# Heart NAD+ metabolome in male C57BL/6J mice after intraperitoneal nicotinamide riboside versus PBS

Male C57BL/6J mice aged 6–8 weeks were injected intraperitoneally with 500 mg/kg nicotinamide riboside chloride or with PBS daily for six days. Hearts were then freeze-clamped under chloral hydrate anaesthesia. Nicotinamide riboside (NR) is a vitamin B3 form that is converted through NMN to NAD+. A targeted LC-MS/MS panel quantified NAD+ precursors, NAD+ and its breakdown products.

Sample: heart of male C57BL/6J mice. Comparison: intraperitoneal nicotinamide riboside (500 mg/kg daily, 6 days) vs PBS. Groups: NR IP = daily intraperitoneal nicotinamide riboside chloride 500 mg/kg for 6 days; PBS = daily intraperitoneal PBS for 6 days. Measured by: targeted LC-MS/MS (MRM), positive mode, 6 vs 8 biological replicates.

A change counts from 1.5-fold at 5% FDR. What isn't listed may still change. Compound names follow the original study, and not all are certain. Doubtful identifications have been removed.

Of 11 compounds tested, 8 were higher and none lower in “NR IP” than in “PBS”.

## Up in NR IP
Nicotinic acid adenine dinucleotide: 210x, q=5e-09; Nicotinamide riboside: 70x, q=2e-08; N1-Methyl-4-pyridone-3-carboxamide: 43x, q=2e-08; 1-Methylnicotinamide: 13x, q=2e-08; N1-Methyl-2-pyridone-5-carboxamide: 10x, q=2e-08; Nicotinamide: 7.1x, q=4e-08; Nicotinic acid riboside: 3.1x, q=0.0001; NMN: 2x, q=0.0001.

The largest rises are in NAAD and in NR itself, together with nicotinamide and its methylated and oxidized clearance products, while NMN rises more modestly. The interval between the last injection and tissue collection is not stated.